# Polar metabolites of Klebsiella pneumoniae isolate AJ218 in RPMI 1640 (HILIC LC-MS, negative ion)

Klebsiella pneumoniae isolate AJ218, a K54 strain from urine, was grown overnight in LB and transferred to RPMI 1640 medium. The cells were then quenched in cold PBS, washed and extracted in methanol-water. Extracts were separated by hydrophilic interaction chromatography and detected by negative-mode electrospray Q-TOF MS. Identities were matched to authentic standards.

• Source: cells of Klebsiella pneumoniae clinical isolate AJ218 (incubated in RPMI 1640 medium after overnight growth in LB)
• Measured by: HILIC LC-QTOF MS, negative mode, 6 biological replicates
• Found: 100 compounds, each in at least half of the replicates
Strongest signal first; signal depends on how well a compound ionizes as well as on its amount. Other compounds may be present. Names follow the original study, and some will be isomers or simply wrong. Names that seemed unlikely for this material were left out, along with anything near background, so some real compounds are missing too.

1. Malic acid
2. Phosphate
3. Fumaric acid
4. Succinic acid
5. Hypoxanthine
6. Glutamic acid
7. Glyceric acid
8. GABA
9. Pantothenic acid
10. Pyroglutamic acid
11. Inosine
12. Aspartic acid
13. Citric acid
14. Guanine
15. Palmitic acid
16. Isoleucine
17. Adenine
18. Leucine
19. Methionine
20. Uridine
21. Valine
22. Serine
23. Xanthine
24. Glutathione
25. beta-Alanine
26. Glyceraldehyde 3-phosphate
27. Betaine
28. Tyrosine
29. Guanosine
30. UDP-glucose
31. NADH
32. AMP
33. Adenosine
34. Glutathione disulfide
35. Ornithine
36. Phenylalanine
37. Stearic acid
38. 2-Isopropylmalic acid
39. Ala-Gly
40. 2-Oxoglutaric acid
41. Phosphoenolpyruvic acid
42. Asparagine
43. 3-Phosphoglyceric acid
44. Fructose
45. Orotic acid
46. Citrulline
47. UMP
48. CMP
49. Cytidine
50. Myristic acid
51. Glucose
52. ADP
53. Coenzyme A
54. Cystine
55. Dihydroxyacetone phosphate
56. Tryptophan
57. Threonine
58. Glucose 1-phosphate
59. Alanine
60. UDP-N-acetylglucosamine
61. Thymine
62. Lysine
63. Ribose 5-phosphate
64. Lauric acid
65. Proline
66. Arginine
67. cis-Aconitic acid
68. 4-Hydroxyphenylpyruvic acid
69. Homoserine
70. UDP
71. meso-2,6-Diaminopimelic acid
72. Nicotinic acid
73. Cysteine
74. GMP
75. Acetyl-CoA
76. FAD
77. Cytosine
78. Ribose
79. N-Acetylglutamic acid
80. dGMP
81. GDP-mannose
82. Erythrose 4-phosphate
83. Deoxycytidine
84. Gluconic acid
85. Deoxyuridine
86. N-Acetylornithine
87. NADPH
88. Thiamine pyrophosphate
89. Deoxyguanosine
90. IMP
91. N-Acetylglucosamine
92. Glucosamine 6-phosphate
93. Anthranilic acid
94. Shikimic acid
95. 5'-Methylthioadenosine
96. dCMP
97. dAMP
98. FMN
99. GDP
100. Glucose 6-phosphate

Malate dominates, ahead of phosphate, fumarate and succinate; the three TCA-cycle dicarboxylic acids ionize well in negative mode. Hypoxanthine, glutamate and GABA are also strong, and reduced glutathione is detected along with its disulfide.